Title: Stearic acid (entries 1 to 221 of 443)

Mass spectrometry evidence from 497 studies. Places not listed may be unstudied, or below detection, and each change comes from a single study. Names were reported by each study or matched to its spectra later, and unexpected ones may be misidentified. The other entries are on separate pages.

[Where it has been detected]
blood plasma (Homo sapiens)	34 studies
blood serum (Homo sapiens)	27 studies
blood serum (Mus musculus)	26 studies
liver (Mus musculus)	21 studies
feces (Mus musculus)	19 studies
feces (Homo sapiens)	16 studies
heart (Mus musculus)	10 studies
blood plasma (Mus musculus)	8 studies
cecal contents (Mus musculus)	7 studies
brain (Mus musculus)	5 studies
blood serum (Rattus norvegicus)	5 studies
cultured cells (Staphylococcus aureus)	5 studies
head (Drosophila melanogaster)	4 studies
cultured cells (Escherichia coli)	4 studies
cecal contents (Gallus gallus)	4 studies
hippocampus (Mus musculus)	4 studies
kidney (Mus musculus)	4 studies
root (Arabidopsis thaliana)	3 studies
colon contents (Mus musculus)	3 studies
colon (Mus musculus)	3 studies
gastrocnemius muscle (Mus musculus)	3 studies
leaf (Nicotiana tabacum)	3 studies
cultured cells (Pseudomonas aeruginosa)	3 studies
cultured cells (Saccharomyces cerevisiae)	3 studies
blood serum (Sus scrofa)	3 studies
leaf (Arabidopsis thaliana)	2 studies
shoot (Arabidopsis thaliana)	2 studies
mycelium (Aspergillus fumigatus)	2 studies
blood plasma (Bos taurus)	2 studies
larva (Danio rerio)	2 studies
liver (Eleutheronema tetradactylum)	2 studies
cultured cells (Emiliania huxleyi)	2 studies
blood plasma (Equus caballus)	2 studies
blood serum (Gallus gallus)	2 studies
HCT116 cells (Homo sapiens)	2 studies
saliva (Homo sapiens)	2 studies
HEK293T cells (Homo sapiens)	2 studies
MDA-MB-231 cells (Homo sapiens)	2 studies
skin (Homo sapiens)	2 studies
tear fluid (Homo sapiens)	2 studies
urine (Homo sapiens)	2 studies
breast milk (Homo sapiens)	2 studies
intestinal contents (Larimichthys crocea)	2 studies
embryonic fibroblasts (Mus musculus)	2 studies
placenta (Mus musculus)	2 studies
stomach (Mus musculus)	2 studies
RAW264.7 cells (Mus musculus)	2 studies
intestinal contents (Mus musculus)	2 studies
cerebral cortex (Mus musculus)	2 studies
quadriceps muscle (Mus musculus)	2 studies
seed (Oryza sativa)	2 studies
longissimus dorsi muscle (Ovis aries)	2 studies
cultured cells (Pseudomonas putida)	2 studies
kidney (Rattus norvegicus)	2 studies
liver (Rattus norvegicus)	2 studies
feces (Sus scrofa)	2 studies
mesenteric adipose tissue (Sus scrofa)	2 studies
omental adipose tissue (Sus scrofa)	2 studies
subcutaneous adipose tissue (Sus scrofa)	2 studies
pericardial adipose tissue (Sus scrofa)	2 studies
retroperitoneal adipose tissue (Sus scrofa)	2 studies
liver (Sus scrofa)	2 studies
cultured cells (Synechococcus sp.)	2 studies
berry (Vitis vinifera)	2 studies
rhizosphere soil (microbial community)	2 studies
cultured cells (Acidithiobacillus ferrooxidans)	1 study
cultured cells (Acinetobacter baumannii)	1 study
salivary gland (Aedes aegypti)	1 study
cultured cells (Aeromonas veronii)	1 study
leaf (Agave americana)	1 study
feces (Ailuropoda melanoleuca)	1 study
cultured cells (Alexandrium sp.)	1 study
cultured cells (Amphidinium sp.)	1 study
skin (Anas platyrhynchos)	1 study
larva (Anisakis simplex)	1 study
subcutaneous adipose tissue (Anser cygnoides)	1 study
visceral adipose tissue (Anser cygnoides)	1 study
cell suspension culture (Arabidopsis thaliana)	1 study
root (Arachis hypogaea)	1 study
shoot (Arachis hypogaea)	1 study
conidia (Aspergillus nidulans)	1 study
leaf (Avena sativa)	1 study
coelomic fluid (Azumapecten farreri)	1 study
cultured cells (Bacillus siamensis)	1 study
brain (Bombus terrestris)	1 study
hemolymph (Bombus terrestris)	1 study
midgut (Bombyx mori)	1 study
whole organism (Bombyx mori)	1 study
liver (Bos grunniens)	1 study
milk (Bos grunniens)	1 study
jejunum (Bos grunniens)	1 study
jejunum (Bos grunniens with Escherichia coli)	1 study
jejunum (Bos grunniens with Escherichia coli with Pediococcus pentosaceus)	1 study
jejunal contents (Bos taurus)	1 study
rumen fluid (Bos taurus)	1 study
colostrum (Bos taurus)	1 study
mammary gland (Bos taurus)	1 study
milk (Bos taurus)	1 study
mammary epithelial cells (Bos taurus)	1 study
blood serum (Bos taurus)	1 study
mesophyll cells (Brassica napus)	1 study
guard cells (Brassica napus)	1 study
root (Brassica rapa)	1 study
milk (Bubalus bubalis)	1 study
milk (Camelus bactrianus)	1 study
biofilm (Candida albicans)	1 study
biofilm (Candida albicans with Staphylococcus aureus)	1 study
cultured cells (Candida glabrata)	1 study
cultured cells (Candidozyma auris)	1 study
blood plasma (Canis lupus familiaris)	1 study
semen (Capra hircus)	1 study
skin (Capra hircus)	1 study
rectal contents (Capra hircus)	1 study
milk (Capra hircus)	1 study
blood serum (Capra hircus)	1 study
ovary (Capra hircus)	1 study
uterus (Capra hircus)	1 study
pericarp (Capsicum annuum)	1 study
seed (Capsicum annuum)	1 study
placenta (Capsicum annuum)	1 study
calyx (Capsicum annuum)	1 study
fruit stalk (Capsicum annuum)	1 study
cultured cells (Chaetoceros sp.)	1 study
seed (Chenopodium quinoa)	1 study
sperm (Crassostrea gigas)	1 study
oocytes (Crassostrea gigas)	1 study
CHO cells (Cricetulus griseus)	1 study
needle (Cryptomeria fortunei)	1 study
leaf (Cucumis sativus)	1 study
intestinal contents (Cyprinus carpio)	1 study
larva (Danio rerio with Streptococcus pneumoniae)	1 study
intestine (Danio rerio)	1 study
kidney marrow (Danio rerio)	1 study
cultured cells (Ditylum sp.)	1 study
carcass (Drosophila melanogaster)	1 study
gut (Drosophila melanogaster)	1 study
muscle (Drosophila melanogaster)	1 study
third instar larva (Drosophila melanogaster)	1 study
cultured cells (Dunaliella sp.)	1 study
cultured cells (Edwardsiella tarda)	1 study
intestine (Eleutheronema tetradactylum)	1 study
cultured cells (Emiliania huxleyi with Emiliania huxleyi virus)	1 study
milk (Equus asinus)	1 study
milk (Equus caballus)	1 study
hepatopancreas (Eriocheir sinensis)	1 study
feces (Felis catus)	1 study
fruit (Fragaria × ananassa)	1 study
lung (Gallus gallus)	1 study
lung (Gallus gallus with Avian orthoavulavirus 1)	1 study
cecum (Gallus gallus)	1 study
leaf (Glycine soja)	1 study
root (Glycine soja)	1 study
Ect1/E6E7 cells (Homo sapiens)	1 study
HEK293 cells (Homo sapiens)	1 study
liver (Homo sapiens)	1 study
heart (Homo sapiens)	1 study
iPSC-derived cardiomyocytes (Homo sapiens)	1 study
HONE-1 cells (Homo sapiens)	1 study
HL-60 cells (Homo sapiens)	1 study
HCCLM3 cells (Homo sapiens)	1 study
NCI-H28 cells (Homo sapiens)	1 study
iPSC-derived neural cells (Homo sapiens)	1 study
H1792 cells (Homo sapiens)	1 study
skeletal muscle (Homo sapiens)	1 study
heart left ventricle (Homo sapiens)	1 study
colostrum (Homo sapiens)	1 study
diabetic foot ulcer (Homo sapiens with Staphylococcus aureus)	1 study
colon (Homo sapiens)	1 study
NCI-H460 cells (Homo sapiens)	1 study
HEC-1-B cells (Homo sapiens)	1 study
left atrial appendage (Homo sapiens)	1 study
platelets (Homo sapiens)	1 study
N/TERT-1 cells (Homo sapiens)	1 study
glioma cells (Homo sapiens)	1 study
biliary organoids (Homo sapiens)	1 study
podocytes (Homo sapiens)	1 study
AGS cells (Homo sapiens with Helicobacter pylori)	1 study
AGS cells (Homo sapiens with Helicobacter pylori with Latilactobacillus sakei)	1 study
AGS cells (Homo sapiens)	1 study
A2780/DDP cells (Homo sapiens)	1 study
bronchial epithelial lining fluid (Homo sapiens)	1 study
nasal lavage fluid (Homo sapiens)	1 study
sputum (Homo sapiens)	1 study
PC-3M cells (Homo sapiens)	1 study
blood plasma (Homo sapiens with Plasmodium falciparum)	1 study
patient-derived xenograft tumor (Homo sapiens with Mus musculus)	1 study
breast tumor (Homo sapiens)	1 study
meconium (Homo sapiens)	1 study
leukocytes (Homo sapiens)	1 study
U-87 MG cells (Homo sapiens)	1 study
U-373MG cells (Homo sapiens)	1 study
uterine fluid (Homo sapiens)	1 study
MCF-7 cells (Homo sapiens)	1 study
HSC-3 cells (Homo sapiens)	1 study
activated T cells (Homo sapiens)	1 study
milk (Homo sapiens)	1 study
esophageal squamous cell carcinoma cells (Homo sapiens)	1 study
cervicovaginal fluid (Homo sapiens)	1 study
glioblastoma xenograft (Homo sapiens with Mus musculus)	1 study
brain organoids (Homo sapiens)	1 study
nasal mucus (Homo sapiens)	1 study
neuroepithelial stem cells (Homo sapiens)	1 study
Jurkat cells (Homo sapiens)	1 study
MOLT-16 cells (Homo sapiens)	1 study
regulatory T cells (Homo sapiens)	1 study
PANC-1 cells (Homo sapiens)	1 study
SW1990 cells (Homo sapiens)	1 study
pancreas (Homo sapiens)	1 study
Panc 10.05 cells (Homo sapiens)	1 study
beer residue (Hordeum vulgare with Triticum dicoccon)	1 study
leaf (Hordeum vulgare)	1 study
ISE6 cells (Ixodes scapularis)	1 study
ISE6 cells (Ixodes scapularis with Anaplasma phagocytophilum)	1 study
ISE6 cells (Ixodes scapularis with Borrelia burgdorferi)	1 study
ISE6 cells (Ixodes scapularis with Rickettsia buchneri)	1 study
flower (Kalanchoe fedtschenkoi)	1 study
shoot tip (Kalanchoe fedtschenkoi)	1 study
root tip (Kalanchoe fedtschenkoi)	1 study
stem (Kalanchoe fedtschenkoi)	1 study
cultured cells (Klebsiella pneumoniae)	1 study
whole plant (Lemna aequinoctialis)	1 study